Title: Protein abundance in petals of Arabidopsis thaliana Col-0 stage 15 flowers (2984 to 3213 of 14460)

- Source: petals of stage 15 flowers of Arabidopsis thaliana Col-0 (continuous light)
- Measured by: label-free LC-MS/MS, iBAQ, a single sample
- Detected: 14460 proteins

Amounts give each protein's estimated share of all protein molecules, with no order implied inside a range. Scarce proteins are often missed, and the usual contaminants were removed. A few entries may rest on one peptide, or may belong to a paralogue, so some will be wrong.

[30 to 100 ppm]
- 4CLL5 – Peroxisomal OPC-8:0-CoA ligase 1 [Q84P21]
- AAE17 – Probable acyl-activating enzyme 17, peroxisomal [F4KBF3]
- AAE5 – Probable acyl-activating enzyme 5, peroxisomal [Q9FFE6]
- ABA4 – Protein ABA DEFICIENT 4, chloroplastic [Q8LFP9]
- ABC1 – Protein ABC transporter 1, mitochondrial [Q9SBB2]
- ABH1 – Nuclear cap-binding protein subunit 1 [Q9SIU2]
- ACA11 – Putative calcium-transporting ATPase 11, plasma membrane-type [Q9M2L4]
- ACA2 – Calcium-transporting ATPase 2, plasma membrane-type [O81108]
- ACH2 – Acyl-CoA hydrolase 2 [F4HU51]
- ADG2 – Glucose-1-phosphate adenylyltransferase large subunit 1, chloroplastic [P55229]
- AGD12 – ADP-ribosylation factor GTPase-activating protein AGD12 [Q9FVJ3]
- AGD6 – Probable ADP-ribosylation factor GTPase-activating protein AGD6 [Q9M354]
- AGD7 – ADP-ribosylation factor GTPase-activating protein AGD7 [O80925]
- AGD9 – Probable ADP-ribosylation factor GTPase-activating protein AGD9 [Q9FIQ0]
- AHA9 – ATPase 9, plasma membrane-type [Q42556]
- AHASS1 – Acetolactate synthase small subunit 1, chloroplastic [Q93YZ7]
- AHL13 – AT-hook motif nuclear-localized protein 13 [Q940I0]
- ALAAT2 – Alanine aminotransferase 2, mitochondrial [Q9LDV4]
- ALKBH10B – RNA demethylase ALKBH10B [Q9ZT92]
- ALT3 – Acyl-acyl carrier protein thioesterase ATL3, chloroplastic [Q8W583]
- ALY4 – THO complex subunit 4D [Q6NQ72]
- APE1 [AT5G38660]
- ARAC3 – Rac-like GTP-binding protein ARAC3 [Q38912]
- ARGAH2 – Arginase 2, chloroplastic/mitochondrial [Q9ZPF5]
- ASA2 – Anthranilate synthase alpha subunit 2, chloroplastic [P32069]
- At1g04420 – Aldo/keto reducatase family protein [AT1G04420]
- At1g04970 – Putative BPI/LBP family protein At1g04970 [Q9MAU5]
- At1g16790 – At1g16790 [AT1G16790]
- At1g21770 – Acyl-CoA N-acyltransferases (NAT) superfamily protein [AT1G21770]
- At1g26320 – Zinc-binding dehydrogenase family protein [AT1G26320]
- At1g28680 – (thale cress) hypothetical protein [AT1G28680]
- At1g30710 – Berberine bridge enzyme-like 9 [Q9SA86]
- At1g33600 – Leucine-rich repeat (LRR) family protein [AT1G33600]
- At1g36050 – Uncharacterized protein At1g36050 [AT1G36050]
- At1g65020 – At1g65020 [AT1G65020]
- At1g65560 – Zinc-binding dehydrogenase family protein [AT1G65560]
- At1g66680 – AR401 [AT1G66680]
- At1g68590 – Small ribosomal subunit protein cS23z [Q9SX22]
- At1g70570 – Anthranilate phosphoribosyltransferase [AT1G70570]
- At1g70650 – Uncharacterized protein [AT1G70650]
- At1g72960 – Protein ROOT HAIR DEFECTIVE 3 homolog 1 [Q9SSN0]
- At1g75170 – Sec14p-like phosphatidylinositol transfer family protein [AT1G75170]
- At1g76965 – Uncharacterized protein [AT1G76965]
- At2g01410 – NHL domain-containing protein [AT2G01410]
- At2g19680 – Copia-like retroelement pol polyprotein [AT2G19680]
- At2g23090 – Uncharacterized protein At2g23090 [O64818]
- At2g23120 – Expressed protein [AT2G23120]
- At2g25310 – ER membrane protein complex subunit-like protein (DUF2012) [AT2G25310]
- At2g30720 – Uncharacterized protein At2g30720 [AT2G30720]
- At2g32170 – Uncharacterized protein At2g32170 [AT2G32170]
- At2g34310 – Uncharacterized protein [AT2G34310]
- At2g34560 – (thale cress) hypothetical protein [AT2G34560]
- At2g35820 – Uncharacterized protein At2g35820 [AT2G35820]
- At2g38000 – Chaperone protein dnaJ-like protein [AT2G38000]
- At2g38770 – Uncharacterized protein At2g38770 [AT2G38770]
- At2g39795 – Uncharacterized protein At2g39795, mitochondrial [Q8W487]
- At2g43945 – Cysteine sulfinate desulfinase/cysteine desulfurase and related enzymes [AT2G43945]
- At2g44640 – Expressed protein [AT2G44640]
- At2g44920 – Thylakoid lumenal 15 kDa protein 1, chloroplastic [O22160]
- At2g46780 – RRM domain-containing protein [AT2G46780]
- At3g03920 – Putative H/ACA ribonucleoprotein complex subunit 1-like protein 1 [Q8VZT0]
- At3g15290 – (thale cress) hypothetical protein [AT3G15290]
- At3g17130 – Plant invertase/pectin methylesterase inhibitor superfamily protein [AT3G17130]
- At3g18790 – (thale cress) hypothetical protein [AT3G18790]
- At3g21140 – Pyridoxamine 5'-phosphate oxidase family protein [AT3G21140]
- At3g22220 – HAT transposon superfamily [AT3G22220]
- At3g25150 – AT3g25150/MJL12_9 [AT3G25150]
- At3g26450 – Major latex protein, putative [AT3G26450]
- At3g30841 – Metalloenzyme domain-containing protein [AT3G30841]
- At3g45190 – SIT4 phosphatase-associated family protein [AT3G45190]
- At3g45310 – Thiol protease aleurain-like [Q8RWQ9]
- At3g59020 – Importin beta-like SAD2 homolog [F4J738]
- AT3G61980
- At3g62110 – AT3g62110 [AT3G62110]
- At4g01410 – At4g01410 [AT4G01410]
- At4g02140 – At4g02140 [AT4G02140]
- At4g02250 – Plant invertase/pectin methylesterase inhibitor superfamily protein [AT4G02250]
- At4g13350 – Uncharacterized protein AT4g13350 [AT4G13350]
- At4g24805 – (thale cress) hypothetical protein [AT4G24805]
- At4g26620 – Sucrase-like protein [AT4G26620]
- At4g26910 – Dihydrolipoyllysine-residue succinyltransferase component of 2-oxoglutarate dehydrogenase complex 2, mitochondrial [Q8H107]
- At4g31790 – Probable diphthine methyl ester synthase [O81769]
- At4g34150 – At4g34150 [AT4G34150]
- At4g36945 – PI-PLC X domain-containing protein At5g67130 [AT4G36945]
- At4g39970 – Haloacid dehalogenase-like hydrolase domain-containing protein At4g39970 [Q680K2]
- At5g01010 – Uncharacterized protein At5g01010 [AT5G01010]
- At5g01390 – J domain-containing protein [AT5G01390]
- At5g01750 – Protein LURP-one-related 15 [Q9LZX1]
- At5g03905 – Iron-sulfur assembly protein IscA-like 2, mitochondrial [Q8LCY2]
- At5g07340 – Calnexin homolog 2 [Q38798]
- AT5G08570
- At5g11280 – (thale cress) hypothetical protein [AT5G11280]
- At5g17000 – 2-alkenal reductase [NAD(P)(+)] [AT5G17000]
- At5g20550 – (thale cress) hypothetical protein [AT5G20550]
- At5g23575 – Uncharacterized protein At5g23575 [AT5G23575]
- At5g24940 – Probable protein phosphatase 2C 71 [Q4PSE8]
- At5g42220 – AT5g42220/K5J14_2 [AT5G42220]
- At5g48335 – At5g48335 [AT5G48335]
- At5g58110 – AT5g58110/k21l19_90 [AT5G58110]
- At5g67130 – PI-PLC X domain-containing protein At5g67130 [Q93XX5]
- ATEXO70D2 [AT1G54090]
- ATG7 – Ubiquitin-like modifier-activating enzyme atg7 [Q94CD5]
- ATHB-9 – Homeobox-leucine zipper protein ATHB-9 [O04292]
- AXY4 – Xyloglucan O-acetyltransferase 1 [O04523]
- BCAT5 – Branched-chain-amino-acid aminotransferase 5, chloroplastic [Q9FYA6]
- BHLH81 – Transcription factor bHLH81 [Q9M0R0]
- BOLA2 – Protein BOLA2 [Q9FIC3]
- BPE – Transcription factor BPE [Q0JXE7]
- BSK5 – Serine/threonine-protein kinase BSK5 [Q9FIL1]
- BSK7 – Serine/threonine-protein kinase BSK7 [F4I3M3]
- BSL1 – Serine/threonine-protein phosphatase BSL1 [Q8L7U5]
- CB5-A – Cytochrome b5 isoform A [Q9FDW8]
- CBBY – CBBY-like protein [Q94K71]
- CBSX2 – CBS domain-containing protein CBSX2, chloroplastic [Q9C5D0]
- CEL1 – Endoglucanase 8 [Q9CAC1]
- CKL2 – Casein kinase 1-like protein 2 [Q9CAI5]
- CLPC2 – Chaperone protein ClpC2, chloroplastic [Q9SXJ7]
- CLPP3 – ATP-dependent Clp protease proteolytic subunit 3, chloroplastic [Q9SXJ6]
- CLPR1 – ATP-dependent Clp protease proteolytic subunit-related protein 1, chloroplastic [Q9XJ35]
- CML14 – Probable calcium-binding protein CML14 [Q8VZ50]
- COG7 – Conserved oligomeric Golgi complex subunit 7 [Q9FGN0]
- CP31B – RNA-binding protein CP31B, chloroplastic [Q9FGS0]
- CSN6A – COP9 signalosome complex subunit 6a [Q8W206]
- DEGP8 – Protease Do-like 8, chloroplastic [Q9LU10]
- DGR1 – Protein DUF642 L-GALACTONO-1,4-LACTONE-RESPONSIVE GENE 1 [Q9SSB7]
- EBS – Chromatin remodeling protein EBS [F4JL28]
- ECA2 – Calcium-transporting ATPase 2, endoplasmic reticulum-type [O23087]
- EIF2A – Eukaryotic translation initiation factor 2 subunit alpha [Q9FE78]
- EXO70A1 – Exocyst complex component EXO70A1 [Q9LZD3]
- EXO84B – Exocyst complex component EXO84B [Q9LTB0]
- FAD6 – Omega-6 fatty acid desaturase, chloroplastic [P46312]
- FLA18 – Fasciclin-like arabinogalactan protein 18 [Q93W32]
- GASA6 – Gibberellin-regulated protein 6 [Q6NMQ7]
- GATA – Glutamyl-tRNA(Gln) amidotransferase subunit A, chloroplastic/mitochondrial [Q9LI77]
- GET3B – ATPase GET3B [A1L4Y1]
- GIF2 – GRF1-interacting factor 2 [Q9MAL9]
- GLN1-5 – Glutamine synthetase cytosolic isozyme 1-5 [Q8GXW5]
- GLYR2 – Glyoxylate/succinic semialdehyde reductase 2, chloroplastic [F4I907]
- GPX8 – Probable glutathione peroxidase 8 [Q8LBU2]
- GRXC1 – Glutaredoxin-C1 [Q8L8T2]
- GULLO3 – L-gulonolactone oxidase 3 [Q9LYD8]
- GWD1 – Alpha-glucan water dikinase 1, chloroplastic [Q9SAC6]
- HCAR – 7-hydroxymethyl chlorophyll a reductase, chloroplastic [Q8GS60]
- HDT2 – Histone deacetylase HDT2 [Q56WH4]
- HEME1 – Uroporphyrinogen decarboxylase 1, chloroplastic [Q93ZB6]
- HSP70-15 – Heat shock 70 kDa protein 15 [F4HQD4]
- HSP70-16 – Heat shock 70 kDa protein 16 [Q9SAB1]
- ILA – Protein ILITYHIA [F4I893]
- IPMS2 – 2-isopropylmalate synthase 2, chloroplastic [Q9C550]
- IPP2 – Isopentenyl-diphosphate Delta-isomerase II, chloroplastic [Q42553]
- KOC1 – Protein KINASE OF THE OUTER CHLOROPLAST MEMBRANE 1 [Q8RWX4]
- LCR5 – Defensin-like protein 149 [Q8S8H3]
- LHCA2 – Photosystem I chlorophyll a/b-binding protein 2, chloroplastic [Q9SYW8]
- LPAT5 – Probable 1-acyl-sn-glycerol-3-phosphate acyltransferase 5 [Q9LHN4]
- MAD1 – Mitotic spindle checkpoint protein MAD1 [Q9LTY1]
- MAEA – Protein MAEA homolog [Q9M2V9]
- MAP1B – Methionine aminopeptidase 1B, chloroplastic [Q9FV52]
- MFDX2 – Adrenodoxin-like protein 2, mitochondrial [Q8S904]
- MKK5 – Mitogen-activated protein kinase kinase 5 [Q8RXG3]
- MTP1 – Metal tolerance protein 1 [Q9ZT63]
- MUB3 – Membrane-anchored ubiquitin-fold protein 3 [Q9SW27]
- NAPRT1 – Nicotinate phosphoribosyltransferase 1 [Q8RWM2]
- NCBP – Eukaryotic translation initiation factor NCBP [Q9FK59]
- NMT2 – Phosphoethanolamine N-methyltransferase 2 [Q944H0]
- NUCL1 – Nucleolin 1 [Q9FVQ1]
- NUDT1 – Nudix hydrolase 1 [Q9CA40]
- NUP98A – Nuclear pore complex protein NUP98A [Q8RY25]
- PAB5 – Polyadenylate-binding protein 5 [Q05196]
- PABN2 – Polyadenylate-binding protein 2 [Q9FJN9]
- PAL1 – Phenylalanine ammonia-lyase 1 [P35510]
- PAP17 – Purple acid phosphatase 17 [Q9SCX8]
- PAT1 – Anthranilate phosphoribosyltransferase, chloroplastic [Q02166]
- PBC2 – Proteasome subunit beta type-3-B [O81153]
- PDLP3 – Plasmodesmata-located protein 3 [O22784]
- PDR2 – Probable manganese-transporting ATPase PDR2 [Q9LT02]
- PGL5 – Probable 6-phosphogluconolactonase 5 [Q8LEV7]
- PGRL1B – PGR5-like protein 1B, chloroplastic [Q8GYC7]
- PHOT2 – Phototropin-2 [P93025]
- PIN3 – Auxin efflux carrier component 3 [Q9S7Z8]
- PIP – Proline iminopeptidase [P93732]
- PPD1 – PsbP domain-containing protein 1, chloroplastic [O23403]
- PRMT14 – Probable histone-arginine methyltransferase 1.4 [A3KPF2]
- PUX5 – Plant UBX domain-containing protein 5 [Q7Y175]
- PUX8 – Plant UBX domain-containing protein 8 [F4JPR7]
- PVA22 – Vesicle-associated protein 2-2 [B9DHD7]
- PVA42 – Vesicle-associated protein 4-2 [Q8VYN2]
- PXN – Peroxisomal nicotinamide adenine dinucleotide carrier [O04200]
- QUA2 – Probable pectin methyltransferase QUA2 [Q9C9Q8]
- RABA2A – Ras-related protein RABA2a [O04486]
- RAD23A – Probable ubiquitin receptor RAD23a [Q84L32]
- RAF1.1 – Rubisco accumulation factor 1.1, chloroplastic [Q9LKR8]
- RBG6 – Small ribosomal subunit protein mS86 [Q9FZ84]
- RECA – DNA repair protein recA homolog 1, chloroplastic [Q39199]
- RGL2 – DELLA protein RGL2 [Q8GXW1]
- RGTA1 – Geranylgeranyl transferase type-2 subunit alpha 1 [Q8VYB7]
- RH37 – DEAD-box ATP-dependent RNA helicase 37 [Q84W89]
- RPN1B – 26S proteasome non-ATPase regulatory subunit 2 homolog B [Q6XJG8]
- RPP0C – Large ribosomal subunit protein uL10x [P57691]
- RPP2E – Large ribosomal subunit protein P2v [Q9LUK2]
- rps14 – Small ribosomal subunit protein uS14c [P56804]
- RPS15D – Small ribosomal subunit protein uS19x [Q9FY64]
- RPS21B – Small ribosomal subunit protein eS21z [Q9M337]
- RTM2 – Protein RESTRICTED TEV MOVEMENT 2 [Q9M670]
- SBT2.5 – Subtilisin-like protease SBT2.5 [O64481]
- SBT5.6 – Subtilisin-like protease SBT5.6 [Q9FK76]
- SCL30 – Serine/arginine-rich SC35-like splicing factor SCL30 [Q8L3X8]
- SEC24C – Protein transport protein SEC24 C [Q9M081]
- SEC5A – Exocyst complex component SEC5A [Q8S3U9]
- SFR2 – Galactolipid galactosyltransferase SFR2, chloroplastic [Q93Y07]
- SH3P1 – SH3 domain-containing protein 1 [Q9C865]
- SH3P3 – SH3 domain-containing protein 3 [Q8L7W0]
- SHL – Chromatin remodeling protein SHL [Q9FEN9]
- SKIP – SNW/SKI-interacting protein [O80653]
- SMU1 – Suppressor of mec-8 and unc-52 protein homolog 1 [Q8W117]
- SOT18 – Cytosolic sulfotransferase 18 [Q9C9C9]
- SRG1 – Protein SRG1 [Q39224]
- SRK2A – Serine/threonine-protein kinase SRK2A [P43291]
- STP6 – Sugar transport protein 6 [Q9SFG0]
- SUR1 – S-alkyl-thiohydroximate lyase SUR1 [Q9SIV0]
- SYP32 – Syntaxin-32 [Q9LK09]
- TFCB – Tubulin-folding cofactor B [Q67Z52]
- TPK1 – Thiamine pyrophosphokinase 1 [B9DGU7]
- TRS120 – Trafficking protein particle complex II-specific subunit 120 homolog [Q9FY61]
- UBC28 – Ubiquitin-conjugating enzyme E2 28 [Q94F47]
- UBN1 – Ubinuclein-1 [Q8RX78]
- UCH2 – Ubiquitin carboxyl-terminal hydrolase 2 [O04482]
- WAV2 – Alpha/beta hydrolase domain-containing protein WAV2 [Q8RXP6]
- XDH1 – Xanthine dehydrogenase 1 [Q8GUQ8]
- ycf4 – Photosystem I assembly protein Ycf4 [P56788]
- YSL6 – Probable metal-nicotianamine transporter YSL6 [Q6R3K6]